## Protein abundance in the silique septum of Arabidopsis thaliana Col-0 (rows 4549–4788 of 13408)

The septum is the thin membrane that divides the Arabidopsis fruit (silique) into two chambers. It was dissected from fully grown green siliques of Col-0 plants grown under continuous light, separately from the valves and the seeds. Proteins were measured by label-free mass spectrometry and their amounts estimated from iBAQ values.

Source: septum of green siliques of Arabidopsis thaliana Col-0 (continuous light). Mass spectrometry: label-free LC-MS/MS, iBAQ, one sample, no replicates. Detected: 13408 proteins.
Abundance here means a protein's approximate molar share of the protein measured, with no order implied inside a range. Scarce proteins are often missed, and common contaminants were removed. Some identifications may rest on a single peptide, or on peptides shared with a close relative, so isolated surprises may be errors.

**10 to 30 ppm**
gene,protein_id,protein
AAP4,Q9FN04,Amino acid permease 4
AATP2,P92935,"ADP,ATP carrier protein 2, chloroplastic"
ABCB1,Q9ZR72,ABC transporter B family member 1
ABCB4,O80725,ABC transporter B family member 4
ABCC3,Q9LK64,ABC transporter C family member 3
ACA7,O64806,"Putative calcium-transporting ATPase 7, plasma membrane-type"
ADF7,Q67ZM4,Actin-depolymerizing factor 7
AGL11,Q38836,Agamous-like MADS-box protein AGL11
AGM1,Q9C7F9,Arabinogalactan O-methyltransferase 1
AGO5,Q9SJK3,Protein argonaute 5
AHA2,P19456,"ATPase 2, plasma membrane-type"
AK1,Q9LYU8,"Aspartokinase 1, chloroplastic"
ARP2,P22738,Large ribosomal subunit protein uL3y
At1g04780,AT1G04780,(thale cress) hypothetical protein
At1g15860,AT1G15860,Defective in cullin neddylation protein
At1g16870,AT1G16870,Small ribosomal subunit protein mS29
At1g18250,P50699,Thaumatin-like protein
At1g18660,AT1G18660,(thale cress) hypothetical protein
At1g19940,Q9FXI9,Endoglucanase 2
At1g23100,AT1G23100,Protein groES
At1g25420,AT1G25420,Uncharacterized protein At1g25420
At1g27100,AT1G27100,(thale cress) hypothetical protein
At1g27190,O04567,Probable inactive receptor kinase At1g27190
At1g28680,AT1G28680,(thale cress) hypothetical protein
At1g29840,AT1G29840,Alpha/beta-Hydrolases superfamily protein
At1g30300,AT1G30300,(thale cress) hypothetical protein
At1g33780,AT1G33780,"Electron transporter, putative (DUF179)"
At1g48170,AT1G48170,Proteasome assembly chaperone
At1g48210,AT1G48210,Protein kinase superfamily protein
AT1G48550,AT1G48550,
At1g52320,AT1G52320,Kinesin-like protein
At1g56423,AT1G56423,Uncharacterized protein
At1g65150,AT1G65150,T23K8.6
At1g65560,AT1G65560,Zinc-binding dehydrogenase family protein
At1g67920,AT1G67920,Uncharacterized protein
At1g69030,AT1G69030,BSD domain-containing protein
At1g70500,AT1G70500,endo-polygalacturonase
At1g76460,AT1G76460,AT1G76460 protein
At1g78200,Q8L7I4,Probable protein phosphatase 2C 17
At1g78800,AT1G78800,"Alpha-1,3/1,6-mannosyltransferase ALG2"
At1g79260,O64527,Peroxynitrite isomerase Rv2717c
At2g03820,AT2G03820,60S ribosomal export protein NMD3
At2g04865,F4IFD0,Protein MAIN-LIKE 2
At2g17350,AT2G17350,At2g17350
At2g18330,AT2G18330,AAA-type ATPase family protein
At2g18630,Q56XQ0,UPF0496 protein At2g18630
At2g18990,O64628,Thioredoxin domain-containing protein 9 homolog
At2g19490,Q9ZUP2,"DNA repair protein recA homolog 3, mitochondrial"
At2g21440,AT2G21440,Expressed protein
At2g33585,AT2G33585,Subtilisin-like protease
At2g37020,AT2G37020,Translin family protein
At2g39795,Q8W487,"Uncharacterized protein At2g39795, mitochondrial"
At2g42710,AT2G42710,Uncharacterized protein At2g42710
At2g44730,AT2G44730,Alcohol dehydrogenase transcription factor Myb/SANT-like family protein
At2g46780,AT2G46780,RRM domain-containing protein
At2g47380,O22912,Probable cytochrome c oxidase subunit 5C-1
At3g05625,AT3G05625,At3g05625
At3g09100,AT3G09100,mRNA guanylyltransferase
At3g13800,AT3G13800,At3g13800
At3g19900,AT3G19900,AT3G19900 protein
At3g21360,Q9LIG0,Clavaminate synthase-like protein At3g21360
At3g24068,AT3G24068,Uncharacterized protein
At3g29185,AT3G29185,Uncharacterized protein At3g29185
At3g32930,AT3G32930,"6,7-dimethyl-8-ribityllumazine synthase"
At3g45740,AT3G45740,Hydrolase family protein / HAD-superfamily protein
At3g46100,O82413,"Histidine--tRNA ligase, chloroplastic/mitochondrial"
At3g52760,AT3G52760,Protein YIP
At3g57320,AT3G57320,Threonine-tRNA ligase 2
At3g60440,AT3G60440,Phosphoglycerate mutase family protein
At4g01985,AT4G01985,Transmembrane protein
At4g02480,AT4G02480,Uncharacterized protein At4g02480
At4g04200,AT4G04200,Signal peptidase complex subunit 2
At4g08280,AT4G08280,Glutaredoxin-like protein
At4g12230,AT4G12230,Maspardin
At4g13500,AT4G13500,At4g13500
At4g18465,F4JRJ6,Probable pre-mRNA-splicing factor ATP-dependent RNA helicase DEAH9
At4g32960,AT4G32960,BRISC and BRCA1-A complex member 1
At4g36210,AT4G36210,Transmembrane/coiled-coil protein (DUF726)
At4g37190,AT4G37190,Protein misato homolog 1
At4g37330,AT4G37330,Cytochrome P450 like protein
At4g39880,AT4G39880,Large ribosomal subunit protein uL23m
At5g01210,AT5G01210,AT5g01210/F7J8_190
At5g03900,Q8GW20,"Uncharacterized protein At5g03900, chloroplastic"
At5g06830,Q9FG23,CDK5RAP3 protein homolog
AT5G08450,AT5G08450,
At5g12110,Q84WM9,Elongation factor 1-beta 1
At5g12190,Q9FMP4,Splicing factor 3B subunit 6-like protein
At5g12240,AT5G12240,Uncharacterized protein
At5g14170,Q9FMT4,SWI/SNF complex component SNF12 homolog
At5g14720,AT5G14720,Uncharacterized protein At5g14720
At5g16150,Q56ZZ7,Plastidic glucose transporter 4
AT5G16280,AT5G16280,
At5g17190,AT5G17190,Endoplasmic reticulum transmembrane protein
At5g22860,AT5G22860,AT5G22860 protein
AT5G23200,AT5G23200,
At5g24260,AT5G24260,At5g24260
At5g24940,Q4PSE8,Probable protein phosphatase 2C 71
At5g37475,AT5G37475,Eukaryotic translation initiation factor 3 subunit J
At5g38990,Q9FID9,Probable receptor-like protein kinase At5g38990
At5g39590,AT5G39590,(thale cress) hypothetical protein
At5g42250,Q9FH04,Alcohol dehydrogenase-like 7
At5g43440,Q9LSW7,1-aminocyclopropane-1-carboxylate oxidase homolog 9
At5g46780,AT5G46780,VQ domain-containing protein
At5g48370,AT5G48370,HotDog ACOT-type domain-containing protein
At5g49540,AT5G49540,ER membrane protein complex subunit 6
At5g52320,AT5G52320,CYP96A4
At5g53650,AT5G53650,Transmembrane protein
At5g55960,AT5G55960,Transmembrane protein 245
At5g56730,Q9FJT9,Zinc protease PQQL-like
At5g58190,AT5G58190,YTH domain-containing family protein
ATL81,Q9LQM2,RING-H2 finger protein ATL81
BLH1,Q9SJ56,BEL1-like homeodomain protein 1
C50,Q8GUN6,Chaperone protein dnaJ 50
CBP20,Q9XFD1,Nuclear cap-binding protein subunit 2
CDS5,Q9M001,"Phosphatidate cytidylyltransferase 5, chloroplastic"
CHAT,Q9SRQ2,(Z)-3-hexen-1-ol acetyltransferase
CID11,Q9LPI5,Polyadenylate-binding protein-interacting protein 11
CKA3,O64817,Casein kinase II subunit alpha-3
CM2,Q9S7H4,Chorismate mutase 2
COAD,Q9ZPV8,Phosphopantetheine adenylyltransferase
COAE,Q9ZQH0,Dephospho-CoA kinase
COG3,F4HQ84,Conserved oligomeric Golgi complex subunit 3
COG7,Q9FGN0,Conserved oligomeric Golgi complex subunit 7
CRK3,Q9CAL2,Cysteine-rich receptor-like protein kinase 3
CSI1,F4IIM1,Protein CELLULOSE SYNTHASE INTERACTIVE 1
CTL2,Q9LSP9,Chitinase-like protein 2
CUL4,Q8LGH4,Cullin-4
CXE8,O64640,Probable carboxylesterase 8
CYP40,Q9C566,Peptidyl-prolyl cis-trans isomerase CYP40
CYP89A2,Q42602,Cytochrome P450 89A2
DAPB2,Q8LB01,"4-hydroxy-tetrahydrodipicolinate reductase 2, chloroplastic"
DAPB3,Q9FJ82,"Dihydrodipicolinate reductase-like protein CRR1, chloroplastic"
DGD2,Q8W1S1,"Digalactosyldiacylglycerol synthase 2, chloroplastic"
DGK5,Q9C5E5,Diacylglycerol kinase 5
EMB1187,O81024,Probable ethanolamine kinase
EMB260,AT1G24340,
EML3,F4K2F0,Protein EMSY-LIKE 3
ENDO4,F4JJL0,Endonuclease 4
ERV1,Q8GXX0,FAD-linked sulfhydryl oxidase ERV1
FLA4,Q9SNC3,Fasciclin-like arabinogalactan protein 4
FPS2,Q43315,Farnesyl pyrophosphate synthase 2
GAUT8,Q9LSG3,Galacturonosyltransferase 8
GDPDL6,Q9FGT9,Glycerophosphodiester phosphodiesterase GDPDL6
GH3.12,Q9LYU4,4-substituted benzoates-glutamate ligase GH3.12
GMT1,Q9LY62,Glycosylinositol phosphorylceramide mannosyl transferase 1
GPP2,Q8VZP1,(DL)-glycerol-3-phosphatase 2
GRH1,Q9ZR12,GRR1-like protein 1
GSTT3,Q9FHE1,Glutathione S-transferase T3
HDA14,Q941D6,"Histone deacetylase 14, chloroplastic"
HERK1,Q9LX66,Receptor-like protein kinase HERK 1
HISN3,O82782,"1-(5-phosphoribosyl)-5-[(5-phosphoribosylamino)methylideneamino] imidazole-4-carboxamide isomerase HISN3, chloroplastic"
IAN9,F4HT21,Immune-associated nucleotide-binding protein 9
ILL6,Q8VYX0,IAA-amino acid hydrolase ILR1-like 6
IPK,Q8H1F7,Isopentenyl phosphate kinase
IPS3,Q9LX12,Probable inositol 3-phosphate synthase isozyme 3
JAR1,Q9SKE2,Jasmonoyl--L-amino acid synthetase JAR1
KEA2,O65272,"K(+) efflux antiporter 2, chloroplastic"
KELP,O65155,RNA polymerase II transcriptional coactivator KELP
KEU,Q9C5X3,SNARE-interacting protein KEULE
KUA1,Q9LVS0,Transcription factor KUA1
LAC6,Q9ZPY2,Laccase-6
LARP6B,O80567,La-related protein 6B
LOX6,Q9CAG3,"Lipoxygenase 6, chloroplastic"
LPA1,Q9SRY4,"Protein LOW PSII ACCUMULATION 1, chloroplastic"
LSMT-L,Q9XI84,"[Fructose-bisphosphate aldolase]-lysine N-methyltransferase, chloroplastic"
MIND1,Q9MBA2,"Septum site-determining protein minD homolog, chloroplastic"
MSRA3,Q9LY14,Peptide methionine sulfoxide reductase A3
NAC052,Q9SQY0,NAC domain containing protein 52
NDB1,Q1JPL4,"External alternative NAD(P)H-ubiquinone oxidoreductase B1, mitochondrial"
ndhM,Q2V2S7,"NAD(P)H-quinone oxidoreductase subunit M, chloroplastic"
NDR1,O48915,Protein NDR1
NIA2,P11035,Nitrate reductase [NADH] 2
NIFU5,Q9C8J2,"NifU-like protein 5, mitochondrial"
NPF5.1,Q8VZR7,Protein NRT1/ PTR FAMILY 5.1
PAGR,Q9LIN9,Protein PECTIC ARABINOGALACTAN SYNTHESIS-RELATED
PAI2,Q42527,"N-(5'-phosphoribosyl)anthranilate isomerase 2, chloroplastic"
PAT24,Q52T38,Protein S-acyltransferase 24
PATL6,Q9SCU1,Patellin-6
PBL11,P43293,Probable serine/threonine-protein kinase PBL11
PBL19,Q9LTC0,Probable serine/threonine-protein kinase PBL19
PER33,P24101,Peroxidase 33
PEX19-1,Q9SRQ3,Peroxisome biogenesis protein 19-1
PKP3,Q93Z53,"Plastidial pyruvate kinase 3, chloroplastic"
PLDALPHA2,Q9SSQ9,Phospholipase D alpha 2
PME31,Q9LVQ0,Pectinesterase 31
PMP22,Q9ZS51,Peroxisomal membrane protein PMP22
POSF21,Q04088,Probable transcription factor PosF21
POT13,Q8LPL8,Potassium transporter 13
PRA1F3,Q9LIC6,PRA1 family protein F3
PU1,Q8GTR4,"Pullulanase 1, chloroplastic"
PYL5,Q9FLB1,Abscisic acid receptor PYL5
RABA1D,Q9SN35,Ras-related protein RABA1d
RABA5B,Q9SRS5,Ras-related protein RABA5b
RABE1A,O24466,Ras-related protein RABE1a
RANBPM,F4HYD7,Ran-binding protein M homolog
RAR1,Q9SE33,Cysteine and histidine-rich domain-containing protein RAR1
RBX1A,Q940X7,RING-box protein 1a
RDM16,Q9C7E7,Protein RDM16
REIL1,Q8H1G5,Cytoplasmic 60S subunit biogenesis factor REI1 homolog 1
RGLG3,Q8RX26,E3 ubiquitin-protein ligase RGLG3
RMD5,Q9T075,Protein RMD5 homolog
RPL18AD,Q8L7K0,Large ribosomal subunit protein eL20w
RPL21M,Q8L9A0,Large ribosomal subunit protein bL21m
RPN2B,Q9MAT0,26S proteasome non-ATPase regulatory subunit 1 homolog B
RPN9A,Q8RWF0,26S proteasome non-ATPase regulatory subunit 13 homolog A
RPS11B,O65569,Small ribosomal subunit protein uS17y
RPS9M,Q8L6Z4,Small ribosomal subunit protein uS9m
RS31,P92964,Serine/arginine-rich splicing factor RS31
RZ1C,Q8RWN5,Glycine-rich RNA-binding protein RZ1C
SCD2,Q8RWD5,Coiled-coil domain-containing protein SCD2
SEH1,Q93VR9,Protein SEH1
SF1,Q9LU44,Splicing factor-like protein 1
SGT1A,Q9SUR9,Protein SGT1 homolog A
SH3P3,Q8L7W0,SH3 domain-containing protein 3
SLP2,Q944L7,Shewanella-like protein phosphatase 2
SR1IP1,Q66GP0,BTB/POZ domain-containing protein SR1IP1
SSL6,Q9SD05,Protein STRICTOSIDINE SYNTHASE-LIKE 6
SUS5,F4K5W8,Sucrose synthase 5
SWO1,F4JP43,Protein SWOLLEN 1
TAF15B,Q94KD0,Transcription initiation factor TFIID subunit 15b
TIP41L,Q8VXY4,TIP41-like protein
TOC132,Q9SLF3,"Translocase of chloroplast 132, chloroplastic"
TOL2,Q9LNC6,TOM1-like protein 2
TOM20-4,P82805,Mitochondrial import receptor subunit TOM20-4
TOM2A,Q9C5W7,Tobamovirus multiplication protein 2A
TRM9,Q94A09,tRNA (carboxymethyluridine(34)-5-O)-methyltransferase
TSPO,O82245,Translocator protein homolog
UBL5,Q9FGZ9,Ubiquitin-like protein 5
UBP24,Q9FPS3,Ubiquitin carboxyl-terminal hydrolase 24
UMK2,Q6NMK6,Probable UMP-CMP kinase 2
UPL3,Q6WWW4,E3 ubiquitin-protein ligase UPL3
URH1,Q9SJM7,Uridine nucleosidase 1
VHA-a1,Q8RWZ7,V-type proton ATPase subunit a1
VPS18,F4IDS7,Vacuolar sorting protein 18
VPS32.1,O82197,Vacuolar protein sorting-associated protein 32 homolog 1
VPS33,Q94KJ7,Vacuolar protein-sorting-associated protein 33 homolog
VPS41,P93043,Vacuolar protein sorting-associated protein 41 homolog
VPS52,Q94KD3,Vacuolar protein sorting-associated protein 52 A
XPO1B,F4IZR5,Protein EXPORTIN 1B
XYN5,A0A1P8B8F8,"Endo-1,4-beta-xylanase 5"